# LPE 18:3

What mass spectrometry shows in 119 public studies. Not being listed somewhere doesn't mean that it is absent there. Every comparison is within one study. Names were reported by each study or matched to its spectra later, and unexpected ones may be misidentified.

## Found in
• liver (Mus musculus) — 5 studies
• blood serum (Homo sapiens) — 4 studies
• leaf (Arabidopsis thaliana) — 3 studies
• blood plasma (Bos taurus) — 3 studies
• feces (Mus musculus) — 3 studies
• cultured cells (Candida albicans) — 2 studies
• seed (Glycine max) — 2 studies
• leaf (Plantago lanceolata) — 2 studies
• leaf (Solanum tuberosum) — 2 studies
• leaf (Zea mays) — 2 studies
• salivary gland (Aedes aegypti) — 1 study
• abdomen (Apis mellifera) — 1 study
• root (Arabidopsis thaliana) — 1 study
• leaf (Arabidopsis thaliana with Botrytis cinerea) — 1 study
• whole plant (Arabidopsis thaliana) — 1 study
• leaf (Arabidopsis thaliana with Pseudomonas syringae) — 1 study
• leaf (Arrhenatherum elatius) — 1 study
• fine root (Arrhenatherum elatius) — 1 study
• leaf (Avena sativa) — 1 study
• grain (Avena sativa) — 1 study
• brain (Bombus terrestris) — 1 study
• hemolymph (Bombus terrestris) — 1 study
• wing (Bombyx mori) — 1 study
• whole organism (Bombyx mori) — 1 study
• Malpighian tubules (Bombyx mori) — 1 study
• rumen fluid (Bos grunniens) — 1 study
• rumen fluid (Bos taurus) — 1 study
• feces (Bos taurus) — 1 study
• leaf (Bougainvillea spectabilis) — 1 study
• leaf (Brassica rapa) — 1 study
• root (Brassica rapa) — 1 study
• leaf (Bromus erectus) — 1 study
• fine root (Bromus erectus) — 1 study
• leaf (Camellia lanceoleosa) — 1 study
• root (Camellia lanceoleosa) — 1 study
• stem (Camellia lanceoleosa) — 1 study
• flower (Camellia lanceoleosa) — 1 study
• seed coat (Camellia lanceoleosa) — 1 study
• seed kernel (Camellia lanceoleosa) — 1 study
• leaf (Camellia sinensis) — 1 study
• tea infusion (Camellia sinensis) — 1 study
• seed (Camellia weiningensis) — 1 study
• rumen fluid (Capra hircus) — 1 study
• blood serum (Capra hircus) — 1 study
• uterus (Capra hircus) — 1 study
• pericarp (Capsicum annuum) — 1 study
• placenta (Capsicum annuum) — 1 study
• calyx (Capsicum annuum) — 1 study
• fruit stalk (Capsicum annuum) — 1 study
• shoot apical meristem (Carica papaya) — 1 study
• leaf (Chimonobambusa quadrangularis) — 1 study
• cultured cells (Chlorella sp.) — 1 study
• cultured cells (Chromochloris zofingiensis) — 1 study
• fruit pith (Citrus reticulata) — 1 study
• pistil (Clematis) — 1 study
• tuber (Dioscorea polystachya) — 1 study
• bulbil (Dioscorea polystachya) — 1 study
• whole adult (Drosophila melanogaster) — 1 study
• leaf (Epimedium brevicornu) — 1 study
• leaf (Epimedium brevicornu with Aspergillus cristatus) — 1 study
• honey (Eriobotrya japonica) — 1 study
• hepatopancreas (Eriocheir sinensis) — 1 study
• leaf (Festuca rubra) — 1 study
• fine root (Festuca rubra) — 1 study
• root (Fragaria x ananassa) — 1 study
• fruit (Fragaria x ananassa) — 1 study
• fruit (Fragaria × ananassa) — 1 study
• leaf (Galium mollugo) — 1 study
• fine root (Galium mollugo) — 1 study
• tuber (Gastrodia elata with Heyndrickxia coagulans) — 1 study
• leaf (Geranium pratense) — 1 study
• fine root (Geranium pratense) — 1 study
• leaf (Ginkgo biloba) — 1 study
• root (Glycine max) — 1 study
• HCCLM3 cells (Homo sapiens) — 1 study
• blood plasma (Homo sapiens) — 1 study
• heart left ventricle (Homo sapiens) — 1 study
• breast cancer cell lines (Homo sapiens) — 1 study
• leaf (Kandelia obovata) — 1 study
• leaf (Knautia arvensis) — 1 study
• fine root (Knautia arvensis) — 1 study
• leaf (Lathyrus pratensis) — 1 study
• fine root (Lathyrus pratensis) — 1 study
• shoot (Lavandula angustifolia) — 1 study
• leaf (Lotus corniculatus) — 1 study
• fine root (Lotus corniculatus) — 1 study
• bud (Lycium barbarum) — 1 study
• colon (Macaca fascicularis) — 1 study
• flower bud (Malus domestica) — 1 study
• root (Medicago sativa) — 1 study
• leaf (Medicago x varia) — 1 study
• fine root (Medicago x varia) — 1 study
• intestinal contents (Micropterus salmoides) — 1 study
• blood serum (Mus musculus) — 1 study
• intestine (Mus musculus) — 1 study
• leaf (Nicotiana benthamiana) — 1 study
• leaf (Nicotiana tabacum with Bacillus velezensis) — 1 study
• root (Nicotiana tabacum) — 1 study
• leaf (Nicotiana tabacum) — 1 study
• developing grain (Oryza sativa) — 1 study
• leaf (Oryza sativa) — 1 study
• seedling (Oryza sativa) — 1 study
• leaf (Osmanthus fragrans) — 1 study
• blood plasma (Ovis aries) — 1 study
• rumen contents (Ovis aries) — 1 study
• rhizome (Paris fargesii) — 1 study
• rhizome (Paris forrestii) — 1 study
• rhizome (Paris polyphylla) — 1 study
• rhizome (Paris polyphylla var. yunnanensis) — 1 study
• leaf (Piper sarmentosum) — 1 study
• flower (Piper sarmentosum) — 1 study
• fruit (Piper sarmentosum) — 1 study
• root (Piper sarmentosum) — 1 study
• stem (Piper sarmentosum) — 1 study
• hemolymph (Plagiodera versicolora) — 1 study
• fine root (Plantago lanceolata) — 1 study
• leaf (Plantago media) — 1 study
• fine root (Plantago media) — 1 study
• leaf (Populus deltoides) — 1 study
• leaf (Prunella vulgaris) — 1 study
• fine root (Prunella vulgaris) — 1 study
• root (Prunus mume with Prunus persica) — 1 study
• root (Prunus mume) — 1 study
• cultured cells (Pseudo-nitzschia multistriata) — 1 study
• leaf (Ranunculus acris) — 1 study
• fine root (Ranunculus acris) — 1 study
• bark (Salix integra) — 1 study
• bark (Salix miyabeana) — 1 study
• flower (Salix songarica) — 1 study
• leaf (Salix songarica) — 1 study
• bark (Salix × jiangsuensis) — 1 study
• shoot (Secale cereale) — 1 study
• shoot (Solanum tuberosum) — 1 study
• leaf (Solanum tuberosum with Phytophthora infestans) — 1 study
• seed (Sorghum bicolor) — 1 study
• feces (Sus scrofa) — 1 study
• leaf (Taraxacum officinale) — 1 study
• fine root (Taraxacum officinale) — 1 study
• pupa (Telenomus remus) — 1 study
• larva (Thitarodes xiaojinensis) — 1 study
• larva (Thitarodes xiaojinensis with Ophiocordyceps sinensis) — 1 study
• leaf (Trisetum flavescens) — 1 study
• anther (Triticum aestivum with Fusarium graminearum) — 1 study
• blubber (Tursiops truncatus) — 1 study
• leaf (Vicia cracca) — 1 study
• fine root (Vicia cracca) — 1 study
• cane (Vitis vinifera) — 1 study
• fermented mung bean sour liquid (microbial community with Vigna radiata) — 1 study
• rhizosphere (microbial community with Nicotiana tabacum) — 1 study
• fermented vegetable (microbial community with Brassica napus with Allium chrysanthum) — 1 study
• stinky tofu brine (microbial community with Glycine max) — 1 study
• hindgut (microbial community with Bombus terrestris) — 1 study

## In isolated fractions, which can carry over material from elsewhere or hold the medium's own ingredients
• root apoplastic fluid, culture medium (Brassica rapa with Pseudomonas sp.) — 1 study
• root exudates (Brassica rapa) — 1 study
• flight muscle, mitochondria (Drosophila melanogaster) — 1 study
• fruit, extracellular vesicles (Hippophae rhamnoides) — 1 study
• root, root exudates (Musa acuminata) — 1 study

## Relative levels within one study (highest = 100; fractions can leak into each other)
• Capsicum annuum: fruit stalk 100, calyx 32, placenta 28, pericarp 16, down to seed 1
• Camellia lanceoleosa: seed coat 100, stem 23, flower 22, root 17, down to seed kernel 7

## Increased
• maturation stage (about 175-180 days) vs expansion stage (115 days) — bulbils of field-grown Tiegun yam (Dioscorea polystachya) — 3.5× (n=6)
• 50 vs 30 days after pollination — embryos of developing Juglans mandshurica fruit — 8.7× (n=3)
• 70 vs 30 days after pollination — embryos of developing Juglans mandshurica fruit — 11× (n=3)
• 12 h vs 1 h of fermentation — mung bean sour liquid, a traditionally fermented food — 2× (n=6)
• 24 h vs 1 h of fermentation — mung bean sour liquid, a traditionally fermented food — 1.5× (n=6)
• Lactobacillus apis supplementation (9 days) vs unsupplemented — haemolymph of adult Bombus terrestris worker bees — 1.9× (n=6)
• Asian longhorned beetle adult feeding (48 h) vs no beetles — leaves of Populus deltoides 'Shalinyang' poplar trees — 7.6× (n=3)
• ino80 mutant vs wild type, 6 h after Botrytis cinerea inoculation — leaves of 5-6-week-old Arabidopsis thaliana plants — 1.7× (n=6)
• ino80 mutant vs wild type, 12 h after Botrytis cinerea inoculation — leaves of 5-6-week-old Arabidopsis thaliana plants — 2.6× (n=6)
• post-herbivory (6 weeks after leaf beetle feeding) vs no herbivory — surface-sterilized leaves of field-grown Camellia sinensis (cultivar Zhuyeqi) tea plants — 3× (n=3)
• PEG-6000 osmotic stress (48 h) vs before treatment — leaves of Zea mays B73 seedlings — 2.2× (n=3)
• PEG-6000 osmotic stress (96 h) vs before treatment — leaves of Zea mays B73 seedlings — 2.4× (n=3)
• P. infestans 96 hpi vs before inoculation, susceptible cultivar Favorita — leaves of potato (Solanum tuberosum) plantlets — 2.9× (n=6)
• freezing at -4 °C vs 8 °C, Zhejiang cultivar — leaves of Kandelia obovata seedlings — 10× (n=6)
• recovery at 4 °C vs freezing at -4 °C, Zhejiang cultivar — leaves of Kandelia obovata seedlings — 3.1× (n=6)
• northern Zhejiang vs southern Fujian cultivar, both frozen at -4 °C — leaves of Kandelia obovata seedlings — 4.2× (n=6)
• 6 months vs 0 months of storage at 2 °C, cultivar Yanlong — kernels of Chinese chestnut (Castanea mollissima) nuts stored at 2 °C — 1.7× (n=3)
• high-protein low-oil substitution line vs Suinong14 — roots of Glycine max plants at 85 days — 50× (n=6)
• high-oil cultivar Liaodou 90 vs high-protein cultivar Liaodou 84 — developing seeds (R6 stage) of field-grown Glycine max — 3.8× (n=6)

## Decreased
• Fusarium graminearum co-culture 24 h vs 0 h — anthers of Triticum aestivum plants at flowering — 9.8× (n=3)
• fermentation day 5 vs day 0 — Huang Suan fermented vegetable made from young rapeseed pods and Allium chrysanthum — 17× (n=3)
• DBP-contaminated vs uncontaminated soil, high-accumulation variety — leaves of 45-day-old pot-grown choysum (Brassica rapa var. parachinensis) — 1.6× (n=6)
• P. syringae infection 12 h vs 0 h, Col-0 — rosette leaves of four-week-old Arabidopsis thaliana plants — 3.4× (n=6)
• 30 vs 15 days after flowering, ambient temperature — leaves of field-grown rice during grain filling — 2.1× (n=6)
• 48 h re-watering vs 96 h PEG-6000 osmotic stress — leaves of Zea mays B73 seedlings — 2.1× (n=3)
• after vs before solid-state fermentation with Aspergillus cristatus — Epimedium brevicornu leaf material for solid-state fermentation — 9.5× (n=3)
• chemical plus bio-organic fertilizer vs chemical fertilizer alone — roots of Nicotiana tabacum plants grown in rhizoboxes — 2.2× (n=3)
• 7 d drought vs well watered, cultivar WL168 — roots of alfalfa (Medicago sativa) seedlings — 8× (n=6)
• glutinous cultivar GJH1 vs non-glutinous cultivar BTx623 — developing grains of Sorghum bicolor 32 days after flowering — 2.5× (n=3)
• 15 days vs 0 days of fermentation — Changsha stinky tofu fermentation brine — 14× (n=6)
• 30 days vs 0 days of fermentation — Changsha stinky tofu fermentation brine — 5.9× (n=6)
• 45 days vs 0 days of fermentation — Changsha stinky tofu fermentation brine — 2.7× (n=6)
• 60 days vs 0 days of fermentation — Changsha stinky tofu fermentation brine — 2.7× (n=6)

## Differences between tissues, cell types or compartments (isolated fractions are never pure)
• calyx vs pericarp — Capsicum annuum — 2.1× higher (n=3)
• flower vs leaf — Camellia lanceoleosa — 3.1× higher (n=3)
• stipe vs calyx — Capsicum annuum — 2.8× higher (n=3)
• leaf vs fine root — Arrhenatherum elatius — 8.1× higher (n=24)
• leaf vs fine root — Bromus erectus — 4.6× higher (n=21)
• leaf vs fine root — Festuca rubra — 3.9× higher (n=21)
• leaf vs fine root — Galium mollugo — 4.2× higher (n=17); this study has 8 more such comparisons
• placenta vs pericarp — Capsicum annuum — 1.8× higher (n=3)
• root vs leaf — Camellia lanceoleosa — 2.5× higher (n=3)
• seed vs pericarp — Capsicum annuum — 39× lower (n=3)
• seed kernel vs seed coat — Camellia lanceoleosa — 17× lower (n=3)
• stem vs leaf — Camellia lanceoleosa — 3.1× higher (n=3)